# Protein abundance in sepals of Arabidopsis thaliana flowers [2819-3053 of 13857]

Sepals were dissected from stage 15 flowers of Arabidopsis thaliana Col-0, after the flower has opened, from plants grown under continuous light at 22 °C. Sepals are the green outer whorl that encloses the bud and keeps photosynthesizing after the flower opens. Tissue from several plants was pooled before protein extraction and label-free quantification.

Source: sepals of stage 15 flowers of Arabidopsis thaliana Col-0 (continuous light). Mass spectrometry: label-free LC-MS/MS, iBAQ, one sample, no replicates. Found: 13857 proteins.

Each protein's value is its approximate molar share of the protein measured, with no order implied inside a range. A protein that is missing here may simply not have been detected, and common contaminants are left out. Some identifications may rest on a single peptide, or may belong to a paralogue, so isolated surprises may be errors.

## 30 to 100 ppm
Homoarginine-6-hydroxylase 2-ODD-C23.1 (2ODDC23.1); Probable acyl-activating enzyme 5, peroxisomal (AAE5); ABC transporter C family member 2 (ABCC2); Iron-sulfur cluster assembly SufBD family protein ABCI8, chloroplastic (ABCI8); Putative calcium-transporting ATPase 7, plasma membrane-type (ACA7); Alkaline ceramidase (ACER); AIG2-like protein C (AIG2LC); Agmatine deiminase (AIH); PHD finger protein ALFIN-LIKE 3 (AL3); Aldehyde dehydrogenase family 2 member C4 (ALDH2C4); Aldehyde dehydrogenase family 3 member I1, chloroplastic (ALDH3I1); AMP deaminase (AMPD); Allene oxide cyclase 3, chloroplastic (AOC3); AP-2 complex subunit sigma (AP17); AP-2 complex subunit mu (AP2M); Calcium-dependent mitochondrial ATP-magnesium/phosphate carrier protein 1 (APC1); Acireductone dioxygenase 4 (ARD4); Putative polyphosphoinositide binding protein (At1g01630); Polyketide cyclase/dehydrase and lipid transport superfamily protein (At1g02470); Probable methyltransferase PMT8 (At1g04430); Polygalacturonase (At1g10640); AT1G19140.
Sugar transporter ERD6-like 4 (At1g19450); Sks8 (At1g21850); Endoplasmic reticulum vesicle transporter protein (At1g22200); 5'-deoxynucleotidase (At1g26160); (thale cress) hypothetical protein (At1g27090); GDSL esterase/lipase At1g28600 (At1g28600); Carbohydrate-binding X8 domain superfamily protein (At1g29380); AP-4 complex subunit epsilon (At1g31730); Carboxymethylenebutenolidase homolog (At1g35420); AT1G49975 protein (At1g49975); Signal peptidase complex catalytic subunit SEC11 (At1g52600); FAD/NAD(P)-binding oxidoreductase family protein (At1g56000); SPX domain-containing membrane protein At1g63010 (At1g63010); Anthranilate phosphoribosyltransferase (At1g70570); Ribulose bisphosphate carboxylase/oxygenase activase, chloroplastic (At1g73110); Thioredoxin-like fold domain-containing protein (At1g76020); GLYI7 (At1g80160); At2g03505 (At2g03505); Transmembrane protein (At2g05310); Uncharacterized protein (At2g16460); Putative clathrin assembly protein At2g25430 (At2g25430); At2g28430/T1B3.5 (At2g28430).
Uncharacterized protein (At2g34310); Expressed protein (At2g36885); At2g43780/F18O19.11 (At2g43780); GDSL esterase/lipase At3g05180 (At3g05180); ARM repeat superfamily protein (At3g08943); Zinc finger CCCH domain-containing protein 36 (At3g12130); Probable protein phosphatase 2C 39 (At3g15260); Protein LURP-one-related 12 (At3g15810); DAC (At3g17930); Uncharacterized protein At3g19990 (At3g19990); Uncharacterized protein At3g29185 (At3g29185); USP domain-containing protein (At3g47910); PHAF1 protein At3g51130 (At3g51130); Probable fructokinase-4 (At3g59480); AT3G61540; AT4g00090/F6N15_8 (At4g00090); Uncharacterized protein At4g03200 (At4g03200); Thioredoxin family protein (At4g10000); AT4g12340/T4C9_180 (At4g12340); Uncharacterized protein (At4g13180); CASP-like protein 1D1 (At4g15610); Uncharacterized protein At4g19880 (At4g19880).
Rhamnogalacturonate lyase family protein (At4g24430); Pyridoxal phosphate homeostasis protein (At4g26860); Dihydrolipoyllysine-residue succinyltransferase component of 2-oxoglutarate dehydrogenase complex 2, mitochondrial (At4g26910); Formin-like protein (DUF1421) (At4g28300); Aspartate--tRNA ligase, chloroplastic/mitochondrial (At4g33760); Glucan endo-1,3-beta-glucosidase 7 (At4g34480); Uncharacterized protein At5g01010 (At5g01010); Iron-sulfur assembly protein IscA-like 2, mitochondrial (At5g03905); AT5G05520; Calnexin homolog 2 (At5g07340); Leucine-rich repeat-containing N-terminal plant-type domain-containing protein (At5g12940); Mitochondrial substrate carrier family protein (At5g15640); GPI inositol-deacylase (At5g17670); Succinate--CoA ligase [ADP-forming] subunit alpha-2, mitochondrial (At5g23250); (thale cress) hypothetical protein (At5g23400); AT5G23760; Tryptophan synthase (At5g28237); ENHANCED DISEASE RESISTANCE protein (DUF1336) (At5g35180); At5g38980 (At5g38980); (thale cress) hypothetical protein (At5g41050); Alpha/beta-Hydrolases superfamily protein (At5g49950); Uncharacterized protein At5g50100, chloroplastic (At5g50100).
At5g52190 (At5g52190); DUF7725 domain-containing protein (At5g53620); Probable NAD(P)H dehydrogenase (quinone) FQR1-like 3 (At5g58800); Uncharacterized protein At5g62140 (At5g62140); Thioredoxin superfamily protein (At5g65840); NADPH--cytochrome P450 reductase 1 (ATR1); Pyrophosphate-energized membrane proton pump 2 (AVPL1); UDP-D-apiose/UDP-D-xylose synthase 1 (AXS1); Adenine/guanine permease AZG1 (AZG1); Biotin carboxyl carrier protein of acetyl-CoA carboxylase 2, chloroplastic (BCCP2); Protein BOLA2 (BOLA2); Serine/threonine-protein kinase BSK7 (BSK7); Serine/threonine-protein phosphatase BSL1 (BSL1); SNF1-related protein kinase regulatory subunit gamma-1-like (CBSCBS2); CBS domain-containing protein CBSX1, chloroplastic (CBSX1); T-complex protein 1 subunit zeta 1 (CCT6A); Protein CIA1 (CIA1); Probable calcium-binding protein CML35 (CML35); Probable calcium-binding protein CML49 (CML49); Cytochrome c oxidase subunit 6a, mitochondrial (COX6A); Calcium-dependent protein kinase 11 (CPK11); Calcium-dependent protein kinase 21 (CPK21).
Calcium-dependent protein kinase 5 (CPK5); GDSL esterase/lipase CPRD49 (CPRD49); Protein CHLORORESPIRATORY REDUCTION 6, chloroplastic (CRR6); Cysteine-rich repeat secretory protein 38 (CRRSP38); Cold shock protein 2 (CSP2); Carboxyl-terminal-processing peptidase 2, chloroplastic (CTPA2); Sterol 14-demethylase (CYP51G1); Cytochrome P450 72A11 (CYP72A11); Cytochrome P450 98A3 (CYP98A3); Strigolactone esterase D14 (D14); Dihydrodipicolinate reductase-like protein CRR1, chloroplastic (DAPB3); Trihelix transcription factor DF1 (DF1); Dirigent protein 19 (DIR19); D-lactate dehydrogenase [cytochrome], mitochondrial (DLD); Dynamin-related protein 3B (DRP3B); Divinyl chlorophyllide a 8-vinyl-reductase, chloroplastic (DVR); Valine--tRNA ligase, chloroplastic/mitochondrial 2 (EMB2247); Leucine--tRNA ligase, chloroplastic/mitochondrial (EMB2369); DnaJ protein ERDJ2A (ERDJ2A); Ferrochelatase-2, chloroplastic (FC2); Bifunctional bis(5'-adenosyl)-triphosphatase/adenylylsulfatase FHIT (FHIT); Peptidyl-prolyl cis-trans isomerase FKBP18, chloroplastic (FKBP18).
FLUCTUATING-LIGHT-ACCLIMATION protein 1, chloroplastic (FLAP1); Bifunctional protein FolD 1, mitochondrial (FOLD1); Alpha-L-fucosidase 1 (FUC1); Glucose-6-phosphate 1-dehydrogenase 1, chloroplastic (G6PD1); Glutamate decarboxylase 5 (GAD5); AP-1 complex subunit gamma-1 (GAMMA-ADR); Glyceraldehyde-3-phosphate dehydrogenase GAPC2, cytosolic (GAPC2); GDP-L-fucose synthase 1 (GER1); Putative GDP-L-fucose synthase 2 (GER2); Gamma-glutamyl peptidase 3 (GGP3); Glucose-6-phosphate/phosphate translocator 1, chloroplastic (GPT1); Gamma-soluble NSF attachment protein (GSNAP); DNA gyrase subunit A, chloroplastic/mitochondrial (GYRA); Iron-sulfur assembly protein IscA, chloroplastic (ISCA); Jacalin-related lectin 22 (JAL22); Protein KINESIN LIGHT CHAIN-RELATED 1 (KLCR1); Protein KINASE OF THE OUTER CHLOROPLAST MEMBRANE 1 (KOC1); Light-harvesting complex-like protein 3 isotype 1, chloroplastic (LIL3.1); Lon protease homolog 1, mitochondrial (LON1); 1-acyl-sn-glycerol-3-phosphate acyltransferase 2 (LPAT2); pFDCC methylesterase MES16 (MES16); Protein MITOFERRINLIKE 1, chloroplastic (MFL1).
Multiple organellar RNA editing factor 8, chloroplastic/mitochondrial (MORF8); Protein MODIFIER OF SNC1 11 (MOS11); Nicotianamine synthase 3 (NAS3); Nucleobase-ascorbate transporter 6 (NAT6); Cysteine desulfurase 1, chloroplastic (NFS2); Nuclear transcription factor Y subunit C-1 (NFYC1); Protein NRT1/ PTR FAMILY 3.1 (NPF3.1); Protein NRT1/ PTR FAMILY 8.3 (NPF8.3); DNA-directed RNA polymerases II, IV and V subunit 3 (NRPB3); Nudix hydrolase 2 (NUDT2); Nudix hydrolase 7 (NUDT7); Outer envelope membrane protein 7 (OEP7); Methionine--tRNA ligase, chloroplastic/mitochondrial (OVA1); Serine--tRNA ligase, chloroplastic/mitochondrial (OVA7); Prolyl 4-hydroxylase 5 (P4H5); Polyadenylate-binding protein 5 (PAB5); Polyadenylate-binding protein 3 (PABN3); Pectin acetylesterase 12 (PAE12); Proteasome subunit alpha type-1-B (PAF2); Pantothenate kinase 2 (PANK2); Purple acid phosphatase 18 (PAP18); Peroxisomal membrane protein PEX14 (PEX14).
Protein PEROXIN-4 (PEX4); ATP-dependent 6-phosphofructokinase 1 (PFK1); Pyrophosphate--fructose 6-phosphate 1-phosphotransferase subunit alpha 1 (PFP-ALPHA1); Pyrophosphate--fructose 6-phosphate 1-phosphotransferase subunit beta 2 (PFP-BETA2); D-3-phosphoglycerate dehydrogenase 3, chloroplastic (PGDH3); Protein-L-isoaspartate O-methyltransferase 1 (PIMT1); Phospholipase A2-alpha (PLA2-ALPHA); PMP; Photosynthetic NDH subunit of lumenal location 2, chloroplastic (PNSL2); PRA1 family protein B1 (PRA1B1); Profilin-3 (PRF3); Protein arginine N-methyltransferase 1.1 (PRMT11); Pre-mRNA-processing-splicing factor 8A (PRP8A); Phosphatidylinositol 3,4,5-trisphosphate 3-phosphatase and protein-tyrosine-phosphatase PTEN2A (PTEN2A); PTI1-like tyrosine-protein kinase 2 (PTI12); Pullulanase 1, chloroplastic (PU1); Mitochondrial uncoupling protein 5 (PUMP5); Phosphoribosylamine--glycine ligase, chloroplastic (PUR2); Plant UBX domain-containing protein 8 (PUX8); Dihydroorotate dehydrogenase (quinone), mitochondrial (PYRD); Ribokinase (RBSK); RGG repeats nuclear RNA binding protein B (RGGB).
DEAD-box ATP-dependent RNA helicase 8 (RH8); RIC7; U1 small nuclear ribonucleoprotein 70 kDa (RNU1); Pyruvate, phosphate dikinase regulatory protein 1, chloroplastic (RP1); Large ribosomal subunit protein uL6x (RPL9D); Small ribosomal subunit protein uS19y (RPS15C); Serine/arginine-rich splicing factor RSZ21 (RSZ21); Reticulon-like protein B5 (RTNLB5); Reticulon-like protein B8 (RTNLB8); SAE1B-2; Subtilisin-like protease SBT4.1 (SBT4.1); Subtilisin-like protease SBT4.14 (SBT4.14); Subtilisin-like protease SBT4.15 (SBT4.15); Subtilisin-like protease SBT1.1 (SBTI1.1); Protein transport protein SEC23 B (SEC23B); Protein transport protein Sec61 subunit gamma-3 (SEC61G3); protein SLOW GREEN 1, chloroplastic (SG1); Sirohydrochlorin ferrochelatase, chloroplastic (SIRB); SMB; Small nuclear ribonucleoprotein SmD1a (SMD1A); Probable sucrose-phosphate synthase 2 (SPS2); Sugar transport protein 13 (STP13).
Sec-independent protein translocase protein TATA, chloroplastic (TATA); Tubulin-folding cofactor A (TFCA); Protein TRIGALACTOSYLDIACYLGLYCEROL 3, chloroplastic (TGD3); Protein TUNICAMYCIN INDUCED 1 (TIN1); Transketolase-2, chloroplastic (TKL-2); Tryptophan synthase alpha chain (TRPA1); Tryptophan synthase beta chain 1, chloroplastic (TSB1); Splicing factor U2af small subunit A (U2AF35A); UBP1-associated protein 2C (UBA2C); UFD1; UDP-glucosyl transferase 73B2 (UGT73B2); WD repeat-containing protein VIP3 (VIP3); Vacuolar-sorting receptor 1 (VSR1); Xanthine dehydrogenase 1 (XDH1); 15-cis-zeta-carotene isomerase, chloroplastic (Z-ISO).